Title: Taurocholenate sulfate

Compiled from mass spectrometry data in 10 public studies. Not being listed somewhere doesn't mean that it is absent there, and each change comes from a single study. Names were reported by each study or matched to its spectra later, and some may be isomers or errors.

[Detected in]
  blood plasma (Homo sapiens) | 6 studies
  blood serum (Homo sapiens) | 1 study
  feces (Homo sapiens) | 1 study
  urine (Homo sapiens) | 1 study
  cecal content (Rattus norvegicus) | 1 study
  blood serum (Rattus norvegicus) | 1 study

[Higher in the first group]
  EDTA blood plasma of adults; transplant recipients at acute GvHD onset vs healthy sibling donors: 3.9-fold (n=12)
  human EDTA blood plasma from adults in HLA-identical sibling stem cell transplant pairs; transplant recipients at acute GVHD onset vs healthy sibling donors: 2-fold (n=26)

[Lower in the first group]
  flash-frozen stool of human infants admitted to neonatal intensive care; second vs first sampling time point (about 3 weeks later): 3.5-fold (n=16)